Title: TG 18:0_18:1_18:1

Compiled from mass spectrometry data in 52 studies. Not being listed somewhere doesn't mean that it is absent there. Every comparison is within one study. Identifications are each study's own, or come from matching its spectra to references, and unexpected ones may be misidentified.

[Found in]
• blood plasma (Homo sapiens)  5 studies
• liver (Mus musculus)  4 studies
• heart (Mus musculus)  4 studies
• root (Arabidopsis thaliana)  2 studies
• blood serum (Homo sapiens)  2 studies
• blood plasma (Mus musculus)  2 studies
• whole organism (Aphis gossypii)  1 study
• shoot (Arabidopsis thaliana)  1 study
• coelomic fluid (Azumapecten farreri)  1 study
• wing (Bombyx mori)  1 study
• BmN cells (Bombyx mori)  1 study
• liver (Canis lupus familiaris)  1 study
• blood serum (Gallus gallus)  1 study
• HCT116 cells (Homo sapiens)  1 study
• LIM1215 cells (Homo sapiens)  1 study
• NCI-H460 cells (Homo sapiens)  1 study
• HEC-1-B cells (Homo sapiens)  1 study
• breast milk (Homo sapiens)  1 study
• saliva (Homo sapiens)  1 study
• urine (Homo sapiens)  1 study
• gingiva (Homo sapiens)  1 study
• OVCAR-8 cells (Homo sapiens)  1 study
• 786-O cells (Homo sapiens)  1 study
• cerebral cortex (Homo sapiens)  1 study
• PANC-1 cells (Homo sapiens)  1 study
• SW1990 cells (Homo sapiens)  1 study
• larva (Lysiphlebia japonica)  1 study
• pupa (Lysiphlebia japonica)  1 study
• skin wound (Mus musculus)  1 study
• spleen B cells (Mus musculus)  1 study
• skin (Mus musculus)  1 study
• C2C12 cells (Mus musculus)  1 study
• renal proximal tubule cells (Mus musculus)  1 study
• kidney (Mus musculus)  1 study
• brain (Mus musculus)  1 study
• cerebral cortex (Mus musculus)  1 study
• retina (Mus musculus)  1 study
• colon contents (Mus musculus)  1 study
• colon contents (Mus musculus with Trichinella spiralis)  1 study
• skeletal muscle satellite cells (Ovis aries)  1 study
• cultured cells (Saccharomyces cerevisiae)  1 study
• backfat (Sus scrofa)  1 study
• abdominal subcutaneous adipose tissue (Sus scrofa)  1 study
• perivascular adipose tissue (Sus scrofa)  1 study
• bone marrow adipose tissue (Sus scrofa)  1 study
• mesenteric adipose tissue (Sus scrofa)  1 study
• epicardial adipose tissue (Sus scrofa)  1 study
• omental adipose tissue (Sus scrofa)  1 study
• subcutaneous adipose tissue (Sus scrofa)  1 study
• intermuscular adipose tissue (Sus scrofa)  1 study
• mammary adipose tissue (Sus scrofa)  1 study
• pericardial adipose tissue (Sus scrofa)  1 study
• perirenal adipose tissue (Sus scrofa)  1 study
• retroperitoneal adipose tissue (Sus scrofa)  1 study
• spleen-associated adipose tissue (Sus scrofa)  1 study
• liver (Sus scrofa)  1 study
• larva (Tenebrio molitor)  1 study
• larva (Thitarodes xiaojinensis)  1 study
• larva (Thitarodes xiaojinensis with Ophiocordyceps sinensis)  1 study

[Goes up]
• HSV-1 infection (18 h) vs mock — GM-CSF bone marrow-derived dendritic cells from C57BL/6J mice — 1.7x (n=5)
• two-hit HFpEF (high-fat diet + L-NAME) vs control — heart tissue of mice — 2x (n=3)
• high-fat diet vs normal control chow — kidneys of 8-month-old female C57BL/6J mice — 3.2x (n=3)
• methionine-choline deficient diet vs control diet — liver of mice — 4.9x (n=6)
• pupae vs 3-day-old larvae — whole bodies of the parasitoid wasp Lysiphlebia japonica dissected from cotton-melon aphids — 2.5x (n=6)
• tunicamycin (100 ng/ml) vs DMSO, ire1a ire1b double mutant — shoots of 14-day-old Arabidopsis thaliana seedlings grown in vitro — 1.8x (n=6)
• ire1a ire1b double mutant vs wild type, both on tunicamycin — shoots of 14-day-old Arabidopsis thaliana seedlings grown in vitro — 3.3x (n=6)

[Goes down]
• ECI2 overexpression vs negative control vector — human HCT116 colorectal cancer cells — 2x (n=3)
• MMD knockout vs non-targeting control — human OVCAR-8 ovarian carcinoma cells — 1.6x (n=3)
• ACSL1 shRNA knockdown vs control shRNA — adipocytes differentiated in culture from Ovis aries preadipocytes — 1.9x (n=6)
• bzip60-3 vs wild type, both on 100 ng/ml tunicamycin — roots of 14-day-old Arabidopsis thaliana seedlings grown in vitro — 1.6x (n=6)
• tunicamycin (100 ng/ml) vs DMSO, IRE1A-complemented double mutant — roots of 14-day-old Arabidopsis thaliana seedlings grown in vitro — 2x (n=6)
• IRE1A-complemented vs ire1a ire1b double mutant, both on tunicamycin — shoots of 14-day-old Arabidopsis thaliana seedlings grown in vitro — 3.4x (n=6)
• IRE1B-complemented vs ire1a ire1b double mutant, both on tunicamycin — shoots of 14-day-old Arabidopsis thaliana seedlings grown in vitro — 2.4x (n=6)